Gluconapin

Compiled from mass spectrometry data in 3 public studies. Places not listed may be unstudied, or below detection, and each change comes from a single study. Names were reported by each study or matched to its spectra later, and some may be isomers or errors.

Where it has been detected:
• whole plant (Arabidopsis thaliana): 1 study
• root (Brassica rapa): 1 study
• fermented vegetable (microbial community with Brassica napus with Allium chrysanthum): 1 study

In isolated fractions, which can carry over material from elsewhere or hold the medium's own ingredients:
• root exudates (Brassica rapa): 1 study

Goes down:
• Huang Suan fermented vegetable made from young rapeseed pods and Allium chrysanthum | fermentation day 5 vs day 0 | 120× (n=3)
• Huang Suan fermented vegetable made from young rapeseed pods and Allium chrysanthum | fermentation day 10 vs day 0 | 97× (n=3)
• Huang Suan fermented vegetable made from young rapeseed pods and Allium chrysanthum | fermentation day 15 vs day 0 | 180× (n=3)
• Huang Suan fermented vegetable made from young rapeseed pods and Allium chrysanthum | fermentation day 20 vs day 0 | 170× (n=3)